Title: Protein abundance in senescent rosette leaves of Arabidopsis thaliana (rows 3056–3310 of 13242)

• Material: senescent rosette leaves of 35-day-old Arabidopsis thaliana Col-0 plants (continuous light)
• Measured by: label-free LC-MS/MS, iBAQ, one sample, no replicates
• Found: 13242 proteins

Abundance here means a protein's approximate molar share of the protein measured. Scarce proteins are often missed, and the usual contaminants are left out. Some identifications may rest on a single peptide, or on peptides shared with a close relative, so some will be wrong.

65-kDa microtubule-associated protein 7 (MAP65-7): 34 ppm; Expressed protein (At2g36145): 34 ppm; YTH domain-containing family protein (At3g13060): 34 ppm; Equilibrative nucleotide transporter 1 (ENT1): 34 ppm; UDP-sugar pyrophosphorylase (USP): 34 ppm; Glutamyl-tRNA(Gln) amidotransferase subunit B, chloroplastic/mitochondrial (GATB): 34 ppm; Translation machinery-associated protein 22 (At5g11900): 34 ppm; THO complex subunit 4D (ALY4): 34 ppm; Protein TRIGALACTOSYLDIACYLGLYCEROL 3, chloroplastic (TGD3): 34 ppm; Indole-3-acetaldehyde oxidase (AAO1): 34 ppm; Threonine--tRNA ligase, chloroplastic/mitochondrial 2 (EMB2761): 33 ppm; Methionine aminopeptidase 1B, chloroplastic (MAP1B): 33 ppm; AFG1-like ATPase family protein (At4g30490): 33 ppm; Cupin type-1 domain-containing protein (At2g28680): 33 ppm; GDSL esterase/lipase At4g01130 (At4g01130): 33 ppm; Probable serine/threonine protein phosphatase 2A regulatory subunit B''gamma (B''GAMMA): 33 ppm; Calmodulin-binding protein 60 B (CBP60B): 33 ppm; Inositol phosphorylceramide glucuronosyltransferase 1 (IPUT1): 33 ppm; Chaperone protein dnaJ A6, chloroplastic (DJA6): 33 ppm; glucan endo-1,3-beta-D-glucosidase (At3g04010): 33 ppm; Autophagy-related protein 18a (ATG18A): 33 ppm; Protein TIC 21, chloroplastic (TIC21): 33 ppm; Probable thiol methyltransferase 2 (HOL3): 33 ppm; Protein EXPORTIN 1A (XPO1): 33 ppm; Very-long-chain enoyl-CoA reductase (ECR): 33 ppm.
Chaperone protein dnaJ 2 (ATJ2): 33 ppm; N-terminal acetyltransferase A complex catalytic subunit NAA10 (NAA10): 33 ppm; U1 small nuclear ribonucleoprotein 70 kDa (RNU1): 33 ppm; ALBINO3-like protein 1, chloroplastic (ALB4): 33 ppm; Ubiquitin-conjugating enzyme E2 28 (UBC28): 33 ppm; L-gulonolactone oxidase 2 (GULLO2): 33 ppm; AT3G50590: 33 ppm; Dynamin-related protein 3A (DRP3A): 33 ppm; DNA repair protein recA homolog 1, chloroplastic (RECA): 33 ppm; Small ribosomal subunit protein uS7cz/uS7cy (rps7-A): 33 ppm; DUF7733 domain-containing protein (At5g52420): 33 ppm; GDSL esterase/lipase At5g03610 (At5g03610): 33 ppm; Mitochondrial phosphate carrier protein 2, mitochondrial (MPT2): 33 ppm; Branched-chain-amino-acid aminotransferase 2, chloroplastic (BCAT2): 33 ppm; HISN6A: 33 ppm; AT5G46020: 33 ppm; Uncharacterized protein (At1g70650): 33 ppm; Pullulanase 1, chloroplastic (PU1): 33 ppm; Myosin-17 (XI-K): 33 ppm; Proline-rich protein 4 (PRP4): 33 ppm; Sorting nexin 1 (SNX1): 33 ppm; Elongation factor Ts, mitochondrial (EFTS): 33 ppm; Tobamovirus multiplication protein 1 (TOM1): 33 ppm; Major facilitator superfamily protein (At3g01930): 33 ppm; ABC transporter F family member 3 (ABCF3): 33 ppm.
Guanine nucleotide-binding protein subunit beta (GB1): 33 ppm; Jasmonate-induced oxygenase 3 (JOX3): 33 ppm; Protein NAR1 (NAR1): 33 ppm; Nuclear pore complex protein NUP155 (NUP155): 33 ppm; AT2G20930 protein (At2g20930): 33 ppm; SNF1-related protein kinase regulatory subunit gamma-1 (KING1): 33 ppm; Dentin sialophosphoprotein-like protein (At3g54760): 33 ppm; Transcription repressor MYB5 (MYB5): 32 ppm; Isopentenyl-diphosphate Delta-isomerase I, chloroplastic (IPP1): 32 ppm; SNF1-related protein kinase regulatory subunit gamma-1-like (CBSCBS2): 32 ppm; AT3G07090 protein (At3g07090): 32 ppm; D-xylose-proton symporter-like 2 (At5g17010): 32 ppm; Vacuolar protein-sorting-associated protein 11 homolog (VPS11): 32 ppm; HGL1: 32 ppm; ABC transporter C family member 1 (ABCC1): 32 ppm; Probable 6-phosphogluconolactonase 5 (PGL5): 32 ppm; Vacuolar-sorting protein BRO1 (BRO1): 32 ppm; cAMP-regulated phosphoprotein 19-related protein (At1g69510): 32 ppm; Formin-like protein (DUF1421) (At4g28300): 32 ppm; non-specific serine/threonine protein kinase (At5g08160): 32 ppm; Bifunctional L-3-cyanoalanine synthase/cysteine synthase D1 (CYSD1): 32 ppm; Alpha/beta-Hydrolases superfamily protein (At5g11910): 32 ppm; Purple acid phosphatase 18 (PAP18): 32 ppm; Single-stranded DNA-binding protein WHY3, chloroplastic (WHY3): 32 ppm; 24-methylenesterol C-methyltransferase 2 (SMT2): 32 ppm.
Hydroxyethylthiazole kinase (THIM): 32 ppm; Uncharacterized protein At2g01220 (At2g01220): 32 ppm; ADP-glucose phosphorylase (At5g18200): 32 ppm; Acyl-CoA N-acyltransferases (NAT) superfamily protein (At1g21770): 32 ppm; Gamma carbonic anhydrase-like 2, mitochondrial (GAMMACAL2): 32 ppm; UDP-glucosyl transferase 73B2 (UGT73B2): 32 ppm; Tetraspanin-20 (TOM2AH1): 32 ppm; Peroxidase 27 (PER27): 32 ppm; Protein transport protein SEC24 C (SEC24C): 32 ppm; Glyceraldehyde-3-phosphate dehydrogenase GAPCP1, chloroplastic (GAPCP1): 32 ppm; Ras-related protein RABE1a (RABE1A): 32 ppm; Nicotinamidase 1 (NIC1): 32 ppm; Serine/threonine-protein kinase BSK7 (BSK7): 32 ppm; Serine/arginine-rich SC35-like splicing factor SCL30A (SCL30A): 32 ppm; Nudix hydrolase 2 (NUDT2): 32 ppm; Alpha-N-acetylglucosaminidase (NAGLU): 32 ppm; Myrosinase-binding protein 2 (F-ATMBP): 32 ppm; Serine carboxypeptidase 24 (SCPL24): 32 ppm; Serine--tRNA ligase, chloroplastic/mitochondrial (OVA7): 32 ppm; 1-acyl-sn-glycerol-3-phosphate acyltransferase LPAT1, chloroplastic (LPAT1): 32 ppm; H/ACA ribonucleoprotein complex subunit 2-like protein (At5g08180): 32 ppm; TBL38: 32 ppm; Alpha-1,3-mannosyl-glycoprotein 2-beta-N-acetylglucosaminyltransferase (GNTI): 32 ppm; Probable peroxygenase 4 (PXG4): 32 ppm; Calcineurin b subunit (Protein phosphatase 2b regulatory subunit)-like protein (At3g18430): 32 ppm.
Aminopeptidase (DUF3754) (At3g19340): 32 ppm; Tryptophan aminotransferase-related protein 4 (TAR4): 32 ppm; protein SLOW GREEN 1, chloroplastic (SG1): 32 ppm; UDP-glucose:glycoprotein glucosyltransferase (UGGT): 32 ppm; Ubiquinol oxidase 1a, mitochondrial (AOX1A): 31 ppm; AT4G14420: 31 ppm; Phototropin-2 (PHOT2): 31 ppm; Diacylglycerol O-acyltransferase 2 (DGAT2): 31 ppm; Protein TIC 100 (TIC100): 31 ppm; (thale cress) hypothetical protein (At5g18970): 31 ppm; AT4g27020/F10M23_360 (At4g27020): 31 ppm; Sm-like protein LSM4 (LSM4): 31 ppm; Uncharacterized protein AT4g09040 (At4g09040): 31 ppm; Glutamate decarboxylase 1 (GAD1): 31 ppm; Rubisco accumulation factor 1.2, chloroplastic (RAF1.2): 31 ppm; Respiratory burst oxidase homolog protein D (RBOHD): 31 ppm; CCT motif family protein (At1g63820): 31 ppm; Peroxidase 59 (PER59): 31 ppm; Pollen Ole e 1 allergen and extensin family protein (At1g78040): 31 ppm; CBL-interacting serine/threonine-protein kinase 9 (CIPK9): 31 ppm; Probable acyl-activating enzyme 17, peroxisomal (AAE17): 31 ppm; Alanine--tRNA ligase, chloroplastic/mitochondrial (EMB86): 31 ppm; Uncharacterized protein (At4g34950): 31 ppm; SIT4 phosphatase-associated family protein (At3g45190): 31 ppm; Uncharacterized protein At2g07360 (At2g07360): 31 ppm.
Putative clathrin assembly protein At2g01600 (At2g01600): 31 ppm; DEAD-box ATP-dependent RNA helicase 6 (RH6): 31 ppm; Multiple organellar RNA editing factor 8, chloroplastic/mitochondrial (MORF8): 31 ppm; Leucine-rich repeat-containing N-terminal plant-type domain-containing protein (At5g12940): 31 ppm; Small ubiquitin-related modifier 2 (SUMO2): 31 ppm; (thale cress) hypothetical protein (At1g56580): 31 ppm; RNA demethylase ALKBH10B (ALKBH10B): 31 ppm; (thale cress) hypothetical protein (At3g15290): 31 ppm; Transmembrane emp24 domain-containing protein p24delta9 (At1g26690): 31 ppm; Probable calcium-binding protein CML49 (CML49): 31 ppm; Adaptin ear-binding coat-associated protein 1 NECAP-1 (At3g58600): 31 ppm; AT2G04039: 31 ppm; GPN-loop GTPase QQT2 (QQT2): 31 ppm; Anthranilate synthase beta subunit 1, chloroplastic (ASB1): 31 ppm; Proteasome subunit beta type-7-B (PBB2): 31 ppm; Ribulose bisphosphate carboxylase/oxygenase activase, chloroplastic (At1g73110): 31 ppm; Ubiquitin-conjugating enzyme E2 7 (UBC7): 31 ppm; Chloride channel protein CLC-c (CLC-C): 31 ppm; Cytochrome c oxidase subunit 6a, mitochondrial (COX6A): 31 ppm; At2g28430/T1B3.5 (At2g28430): 31 ppm; Probable prolyl 4-hydroxylase 10 (P4H10): 31 ppm; Protein VACUOLELESS1 (VCL1): 31 ppm; Calcium-dependent protein kinase 11 (CPK11): 31 ppm; (thale cress) hypothetical protein (At1g69340): 31 ppm; D-alanine-D-alanine ligase family (At3g08840): 31 ppm.
AT4G38420 protein (At4g38420): 31 ppm; (thale cress) hypothetical protein (At4g38690): 31 ppm; Sec-independent protein translocase protein TATA, chloroplastic (TATA): 31 ppm; Calcium-dependent protein kinase 29 (CPK29): 31 ppm; Peptidyl-prolyl cis-trans isomerase CYP22 (CYP22): 31 ppm; Pseudouridine-5'-phosphate glycosidase (PUMY): 31 ppm; Protein TIC 20-II, chloroplastic (TIC20-II): 31 ppm; Ubiquitin-conjugating enzyme E2 6 (UBC6): 31 ppm; DNA-directed RNA polymerase II subunit 2 (NRPB2): 30 ppm; AT2G30000: 30 ppm; Cysteine desulfurase 1, chloroplastic (NFS2): 30 ppm; Transmembrane 9 superfamily member 11 (TMN11): 30 ppm; Alpha/beta-Hydrolases superfamily protein (At4g17480): 30 ppm; Ras-related protein RABA1d (RABA1D): 30 ppm; Copper transporter 6 (COPT6): 30 ppm; Light-harvesting complex-like protein OHP2, chloroplastic (OHP2): 30 ppm; Cysteine-rich receptor-like protein kinase 7 (CRK7): 30 ppm; MRPL11: 30 ppm; NAD(P)-binding Rossmann-fold superfamily protein (At1g09480): 30 ppm; V-type proton ATPase subunit E3 (VHA-E3): 30 ppm; Ribose-phosphate pyrophosphokinase 3, chloroplastic (PRS3): 30 ppm; Peptidyl-prolyl cis-trans isomerase FKBP18, chloroplastic (FKBP18): 30 ppm; YlmG homolog protein 1-2, chloroplastic (YLMG1-2): 30 ppm; Calcium-binding EF hand family protein (At1g21630): 30 ppm; Uncharacterized GPI-anchored protein At3g06035 (At3g06035): 30 ppm.
Probable plastid-lipid-associated protein 5, chloroplastic (PAP5): 30 ppm; Protein SCO1 homolog 1, mitochondrial (HCC1): 30 ppm; AT3g25550/MWL2_17 (At3g25545): 30 ppm; Pre-mRNA-processing factor 39-1 (PRP39-1): 30 ppm; Exocyst subunit Exo70 family protein (At5g59730): 30 ppm; Uncharacterized TPR repeat-containing protein At1g05150 (At1g05150): 30 ppm; Large ribosomal subunit protein uL22c (rpl22): 30 ppm; Mechanosensitive ion channel protein 1, mitochondrial (MSL1): 30 ppm; Embryo-specific protein ATS3A (ATS3A): 30 ppm; Probable protein phosphatase 2C 80 (At5g66720): 30 ppm; (thale cress) hypothetical protein (At3g52470): 30 ppm; Subtilisin-like protease SBT4.14 (SBT4.14): 30 ppm; Alpha/beta hydrolase family protein (At1g15060): 30 ppm; Pectin lyase-like superfamily protein (At3g57790): 30 ppm; Pectin lyase-like superfamily protein (At5g49215): 30 ppm; External alternative NAD(P)H-ubiquinone oxidoreductase B1, mitochondrial (NDB1): 30 ppm; Small COPII coat GTPase SAR1B (SAR1B): 30 ppm; Small ribosomal subunit protein uS5c (rps5): 30 ppm; AT3G23700: 30 ppm; Protein HEAT STRESS TOLERANT DWD 1 (HTD1): 30 ppm; Serine/threonine-protein phosphatase PP1 isozyme 1 (TOPP1): 30 ppm; 16 kDa phloem protein 2 (PP16-2): 30 ppm; Ras-related protein RABG3c (RABG3C): 30 ppm; Fe2OG dioxygenase domain-containing protein (At1g35190): 30 ppm; Large ribosomal subunit protein uL29w (RPL35D): 30 ppm.
AT3g08780/F17O14_25 (At3g08780): 30 ppm; Wound-induced basic protein (At3g07230): 30 ppm; Cytochrome b5 isoform B (CYTB5-B): 30 ppm; Heat shock 70 kDa protein 15 (HSP70-15): 30 ppm; UDP-glycosyltransferase 79B2 (UGT79B2): 30 ppm; Acetolactate synthase, chloroplastic (ALS): 30 ppm; Vacuolar-processing enzyme beta-isozyme (bVPE): 30 ppm; Protein BONZAI 2 (BON2): 30 ppm; PTI1-like tyrosine-protein kinase 2 (PTI12): 30 ppm; Protein TRANSPARENT TESTA GLABRA 1 (TTG1): 30 ppm; NADH dehydrogenase [ubiquinone] iron-sulfur protein 5-B (At3g62790): 30 ppm; Probable methyltransferase PMT24 (At1g29470): 30 ppm; Pentatricopeptide repeat-containing protein At1g26460, mitochondrial (At1g26460): 30 ppm; Thioredoxin H4 (TRX4): 30 ppm; (DL)-glycerol-3-phosphatase 1, mitochondrial (GPP1): 30 ppm; DNA-directed RNA polymerases II, IV and V subunit 9B (NRPB9B): 30 ppm; AT1G19140: 30 ppm; Probable peroxygenase 5 (PXG5): 30 ppm; Beta-galactosidase (At3g27930): 30 ppm; (thale cress) hypothetical protein (At1g24610): 30 ppm; (thale cress) hypothetical protein (At5g23400): 30 ppm; Cleavage and polyadenylation specificity factor subunit 3-I (CPSF73-I): 29 ppm; Peroxidase 69 (PER69): 29 ppm; Dolichyl-diphosphooligosaccharide--protein glycosyltransferase subunit STT3B (STT3B): 29 ppm; DEAD-box ATP-dependent RNA helicase 37 (RH37): 29 ppm.
Ubiquitin-like modifier-activating enzyme atg7 (ATG7): 29 ppm; Defensin-like protein 32 (At1g35537): 29 ppm; Regulator of nonsense transcripts 1 homolog (UPF1): 29 ppm; (thale cress) hypothetical protein (At3g59980): 29 ppm; Eukaryotic translation initiation factor isoform 4E (EIF(ISO)4E): 29 ppm; Probable enoyl-CoA hydratase 2, mitochondrial (At4g16800): 29 ppm; Peptide deformylase 1A, chloroplastic/mitochondrial (PDF1A): 29 ppm; Autophagy-related protein 8a (ATG8A): 29 ppm; Serine/arginine-rich splicing factor RSZ21 (RSZ21): 29 ppm; Sm-like protein LSM7 (LSM7): 29 ppm; emb2742: 29 ppm; (thale cress) hypothetical protein (At3g13845): 29 ppm; Protein YIP4b (YIP4B): 29 ppm; Acetamidase/Formamidase family protein (At4g37560): 29 ppm; Amino acid transporter AVT6A (AVT6A): 29 ppm; IAA-amino acid hydrolase ILR1-like 1 (ILL1): 29 ppm; Flavin mononucleotide hydrolase 1, chloroplatic (FHY1): 29 ppm; Transmembrane protein (At5g65250): 29 ppm; AIG2-like protein D (AIG2LD): 29 ppm; Eukaryotic translation initiation factor 4E-1 (EIF4E1): 29 ppm; Small ribosomal subunit protein uS3x (RPS3C): 29 ppm; Strigolactone esterase D14 (D14): 29 ppm; Iron-sulfur assembly protein IscA-like 2, mitochondrial (At5g03905): 29 ppm; Outer envelope membrane protein 7 (OEP7): 29 ppm; Vesicle-associated protein 1-3 (PVA13): 29 ppm.
Protein MAEA homolog (MAEA): 29 ppm; (thale cress) hypothetical protein (At3g20680): 29 ppm; Multifunctional methyltransferase subunit TRM112 homolog A (TRM112A): 29 ppm; Nuclear pore complex protein NUP62 (NUP62): 29 ppm; Beta-adaptin-like protein A (BETAA-AD): 29 ppm.